## 7-Hydroxycholesterol

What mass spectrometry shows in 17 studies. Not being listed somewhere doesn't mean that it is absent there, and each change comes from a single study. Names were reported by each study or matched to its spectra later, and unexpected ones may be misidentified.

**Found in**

• liver (Mus musculus); 2 studies
• brain (Mus musculus); 2 studies
• feces (Felis catus); 1 study
• colostrum (Homo sapiens); 1 study
• Ramos cells (Homo sapiens); 1 study
• feces (Homo sapiens); 1 study
• PC-3M cells (Homo sapiens); 1 study
• MCF-7 cells (Homo sapiens); 1 study
• MDA-MB-231 cells (Homo sapiens); 1 study
• epididymal white adipose tissue (Mus musculus); 1 study
• skeletal muscle (Mus musculus); 1 study
• visceral white adipose tissue (Mus musculus); 1 study
• embryonic stem cells (Mus musculus); 1 study
• placenta (Mus musculus); 1 study
• fetal serum (Mus musculus); 1 study
• cerebral cortex (Mus musculus); 1 study
• embryonic fibroblasts (Mus musculus); 1 study
• heart (Mus musculus); 1 study
• quadriceps muscle (Mus musculus); 1 study
• blood serum (Rattus norvegicus); 1 study
• heart (Sus scrofa); 1 study

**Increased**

• stroke ipsilateral vs sham, 1 day — brain tissue (cortex, hippocampus and thalamus) of male C57BL/6J mice — 3.3-fold (n=6)
• high-fat diet vs standard diet, wild type — liver of adult male C57BL/6J mice — 2.8-fold (n=5)
• yogurt (fermented) vs non-fermented milk — lyophilized dairy products made from cow's milk — quantified only in yogurt (n=5)